Spermidine (entries 1 to 228 of 457)

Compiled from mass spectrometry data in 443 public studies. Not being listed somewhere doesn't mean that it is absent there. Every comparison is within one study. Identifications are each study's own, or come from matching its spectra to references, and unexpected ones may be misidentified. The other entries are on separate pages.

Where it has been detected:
  feces (Homo sapiens): 22 studies
  feces (Mus musculus): 21 studies
  blood serum (Mus musculus): 19 studies
  blood plasma (Homo sapiens): 15 studies
  liver (Mus musculus): 11 studies
  blood serum (Homo sapiens): 8 studies
  blood plasma (Mus musculus): 8 studies
  cecal contents (Mus musculus): 8 studies
  brain (Mus musculus): 7 studies
  hippocampus (Mus musculus): 6 studies
  blood serum (Rattus norvegicus): 6 studies
  leaf (Arabidopsis thaliana): 5 studies
  saliva (Homo sapiens): 5 studies
  rumen fluid (Bos taurus): 4 studies
  colon contents (Mus musculus): 4 studies
  cecal contents (Rattus norvegicus): 4 studies
  HEK293 cells (Homo sapiens): 3 studies
  heart (Mus musculus): 3 studies
  intestinal contents (Mus musculus): 3 studies
  feces (Rattus norvegicus): 3 studies
  root (Arabidopsis thaliana): 2 studies
  shoot (Arabidopsis thaliana): 2 studies
  mycelium (Aspergillus fumigatus): 2 studies
  cultured cells (Bacillus siamensis): 2 studies
  feces (Bos taurus): 2 studies
  rectal contents (Bos taurus): 2 studies
  milk (Bos taurus): 2 studies
  cultured cells (Chlorella sp.): 2 studies
  head (Drosophila melanogaster): 2 studies
  cecal contents (Gallus gallus): 2 studies
  colon (Homo sapiens): 2 studies
  urine (Homo sapiens): 2 studies
  AGS cells (Homo sapiens): 2 studies
  breast milk (Homo sapiens): 2 studies
  shoot (Lotus japonicus): 2 studies
  lung (Mus musculus): 2 studies
  placenta (Mus musculus): 2 studies
  RAW264.7 cells (Mus musculus): 2 studies
  gastrocnemius muscle (Mus musculus): 2 studies
  colon (Mus musculus): 2 studies
  cerebral cortex (Mus musculus): 2 studies
  quadriceps muscle (Mus musculus): 2 studies
  embryonic fibroblasts (Mus musculus): 2 studies
  leaf (Nicotiana tabacum): 2 studies
  grain (Oryza sativa): 2 studies
  cultured cells (Prochlorococcus marinus): 2 studies
  blood plasma (Rattus norvegicus): 2 studies
  cultured cells (Saccharomyces cerevisiae): 2 studies
  cultured cells (Staphylococcus aureus): 2 studies
  blood serum (Sus scrofa): 2 studies
  biceps femoris muscle (Sus scrofa): 2 studies
  cultured cells (Synechococcus sp.): 2 studies
  leaf (Vitis vinifera): 2 studies
  salivary gland (Aedes aegypti): 1 study
  skin (Ahaetulla prasina): 1 study
  cultured cells (Alexandrium pacificum): 1 study
  leaf (Amaranthus caudatus): 1 study
  leaf (Amaranthus cruentus): 1 study
  leaf (Amaranthus hypochondriacus): 1 study
  seed (Amaranthus hypochondriacus): 1 study
  jejunal contents (Anas platyrhynchos): 1 study
  skin (Anas platyrhynchos): 1 study
  feces (Andrias davidianus): 1 study
  abdomen (Apis mellifera): 1 study
  hemolymph (Apis mellifera): 1 study
  liver (Aquarana catesbeiana): 1 study
  leaf (Arabidopsis thaliana with Botrytis cinerea): 1 study
  whole plant (Arabidopsis thaliana): 1 study
  leaf (Arabidopsis thaliana with Pseudomonas syringae): 1 study
  seedling (Arabidopsis thaliana): 1 study
  cell suspension culture (Arabidopsis thaliana): 1 study
  aerial parts (Arabidopsis thaliana): 1 study
  fruiting body (Auricularia heimuer): 1 study
  cultured cells (Bacteria): 1 study
  taproot (Beta vulgaris): 1 study
  brain (Bombus terrestris): 1 study
  hemolymph (Bombus terrestris): 1 study
  midgut (Bombyx mori): 1 study
  whole larva (Bombyx mori): 1 study
  liver (Bos grunniens): 1 study
  rumen fluid (Bos grunniens): 1 study
  jejunum (Bos grunniens): 1 study
  jejunum (Bos grunniens with Escherichia coli): 1 study
  jejunum (Bos grunniens with Escherichia coli with Pediococcus pentosaceus): 1 study
  liver (Bos taurus): 1 study
  colostrum (Bos taurus): 1 study
  mammary gland (Bos taurus): 1 study
  mesophyll cells (Brassica napus): 1 study
  shoot (Brassica napus): 1 study
  root (Brassica rapa): 1 study
  young adult (Caenorhabditis elegans): 1 study
  leaf (Camellia lanceoleosa): 1 study
  stem (Camellia lanceoleosa): 1 study
  flower (Camellia lanceoleosa): 1 study
  seed coat (Camellia lanceoleosa): 1 study
  cultured cells (Candida albicans): 1 study
  cultured cells (Candida glabrata): 1 study
  cultured cells (Candidatus Pelagibacter): 1 study
  ovary (Canis lupus familiaris): 1 study
  blood plasma (Canis lupus familiaris): 1 study
  rectal contents (Capra hircus): 1 study
  rumen fluid (Capra hircus): 1 study
  ovary (Capra hircus): 1 study
  uterus (Capra hircus): 1 study
  shoot apical meristem (Carica papaya): 1 study
  antler tip mesenchyme (Cervus nippon): 1 study
  leaf (Chimonobambusa quadrangularis): 1 study
  cultured cells (Chlamydomonas reinhardtii): 1 study
  cultured cells (Chlorella): 1 study
  Vero cells (Chlorocebus aethiops): 1 study
  fruit pith (Citrus reticulata): 1 study
  pistil (Clematis): 1 study
  cultured cells (Coscinodiscus radiatus): 1 study
  cultured cells (Coscinodiscus radiatus with Marinobacter sp. CS1): 1 study
  cultured cells (Coscinodiscus radiatus with Mameliella sp. CS4): 1 study
  sperm (Crassostrea gigas): 1 study
  oocytes (Crassostrea gigas): 1 study
  CHO cells (Cricetulus griseus): 1 study
  mycelium (Cytospora chrysosperma): 1 study
  xylem (Dalbergia odorifera): 1 study
  intestine (Danio rerio): 1 study
  tuber (Dioscorea polystachya): 1 study
  carcass (Drosophila melanogaster): 1 study
  whole body (Drosophila melanogaster): 1 study
  cultured cells (Dunaliella sp.): 1 study
  bract (Ephedra monosperma): 1 study
  stem (Ephedra monosperma): 1 study
  floral nectar (Eriobotrya japonica): 1 study
  honey (Eriobotrya japonica): 1 study
  cultured cells (Escherichia coli): 1 study
  feces (Felis catus): 1 study
  blood plasma (Gallus gallus): 1 study
  blood plasma (Gallus gallus with Mycoplasma synoviae): 1 study
  cecum (Gallus gallus): 1 study
  jejunal contents (Gallus gallus): 1 study
  subcutaneous adipose tissue (Gallus gallus domesticus): 1 study
  tuber (Gastrodia elata with Heyndrickxia coagulans): 1 study
  root (Glycine max): 1 study
  seed (Glycine max): 1 study
  root (Glycine soja): 1 study
  cultured cells (Hannaella zeae): 1 study
  T47D cells (Homo sapiens): 1 study
  colorectal tumor (Homo sapiens): 1 study
  carotid atherosclerotic plaque (Homo sapiens): 1 study
  NCI-H28 cells (Homo sapiens): 1 study
  bronchoalveolar lavage fluid (Homo sapiens with Mycoplasma pneumoniae): 1 study
  vaginal secretion (Homo sapiens): 1 study
  seminal plasma (Homo sapiens): 1 study
  bronchoalveolar lavage fluid (Homo sapiens): 1 study
  colostrum (Homo sapiens): 1 study
  HK-2 cells (Homo sapiens): 1 study
  U2OS cells (Homo sapiens): 1 study
  dried blood spot (Homo sapiens): 1 study
  diabetic foot ulcer (Homo sapiens with Staphylococcus aureus): 1 study
  THLE-2 cells (Homo sapiens): 1 study
  HEK293T cells (Homo sapiens): 1 study
  CD14+ monocytes (Homo sapiens): 1 study
  thrombus (Homo sapiens): 1 study
  adipose tissue (Homo sapiens): 1 study
  skin fibroblasts (Homo sapiens): 1 study
  platelets (Homo sapiens): 1 study
  glioma cells (Homo sapiens): 1 study
  biliary organoids (Homo sapiens): 1 study
  Hep3B cells (Homo sapiens): 1 study
  podocytes (Homo sapiens): 1 study
  AGS cells (Homo sapiens with Helicobacter pylori): 1 study
  AGS cells (Homo sapiens with Helicobacter pylori with Latilactobacillus sakei): 1 study
  corneal epithelial cells (Homo sapiens): 1 study
  corneal epithelial cells (Homo sapiens with Panax notoginseng): 1 study
  A2780/DDP cells (Homo sapiens): 1 study
  bronchial epithelial lining fluid (Homo sapiens): 1 study
  nasal lavage fluid (Homo sapiens): 1 study
  sputum (Homo sapiens): 1 study
  Ramos cells (Homo sapiens): 1 study
  B cells (Homo sapiens): 1 study
  B cells (Homo sapiens with Human gammaherpesvirus 4): 1 study
  PC-3M cells (Homo sapiens): 1 study
  Calu-3 cells (Homo sapiens): 1 study
  skin (Homo sapiens): 1 study
  patient-derived xenograft tumor (Homo sapiens with Mus musculus): 1 study
  breast tumor (Homo sapiens): 1 study
  meconium (Homo sapiens): 1 study
  leukocytes (Homo sapiens): 1 study
  HepaRG cells (Homo sapiens): 1 study
  SCC13 cells (Homo sapiens): 1 study
  semen (Homo sapiens): 1 study
  MCF-7 cells (Homo sapiens): 1 study
  MDA-MB-231 cells (Homo sapiens): 1 study
  HSC-3 cells (Homo sapiens): 1 study
  NCI-H295R cells (Homo sapiens): 1 study
  activated T cells (Homo sapiens): 1 study
  glioblastoma xenograft (Homo sapiens with Mus musculus): 1 study
  nasal mucus (Homo sapiens): 1 study
  neuroepithelial stem cells (Homo sapiens): 1 study
  H9 embryonic stem cells (Homo sapiens): 1 study
  Jurkat cells (Homo sapiens): 1 study
  MOLT-16 cells (Homo sapiens): 1 study
  22Rv1 cells (Homo sapiens): 1 study
  colorectum (Homo sapiens): 1 study
  in vitro-differentiated adipocytes (Homo sapiens): 1 study
  pancreas (Homo sapiens): 1 study
  Panc 10.05 cells (Homo sapiens): 1 study
  synovial fluid (Homo sapiens): 1 study
  ISE6 cells (Ixodes scapularis): 1 study
  ISE6 cells (Ixodes scapularis with Anaplasma phagocytophilum): 1 study
  ISE6 cells (Ixodes scapularis with Borrelia burgdorferi): 1 study
  ISE6 cells (Ixodes scapularis with Rickettsia buchneri): 1 study
  cultured cells (Klebsiella pneumoniae): 1 study
  promastigotes (Leishmania donovani): 1 study
  shoot (Lotus burttii): 1 study
  shoot (Lotus corniculatus): 1 study
  shoot (Lotus filicaulis): 1 study
  shoot (Lotus tenuis): 1 study
  bud (Lycium barbarum): 1 study
  forewing (Lycorma delicatula): 1 study
  anterior insular cortex (Macaca fascicularis): 1 study
  parietal cortex (Macaca fascicularis): 1 study
  primary visual cortex (Macaca fascicularis): 1 study
  bone marrow plasma (Macaca fascicularis with Plasmodium knowlesi): 1 study
  blood plasma (Macaca mulatta with Plasmodium knowlesi): 1 study
  bone marrow plasma (Macaca mulatta with Plasmodium knowlesi): 1 study
  hemolymph (Macrobrachium rosenbergii): 1 study
  seed (Medicago truncatula): 1 study
  cultured cells (Micromonas pusilla): 1 study
  intestinal contents (Micropterus salmoides): 1 study
  chondrocytes (Mus musculus): 1 study
  duodenal contents (Mus musculus): 1 study
  jejunal contents (Mus musculus): 1 study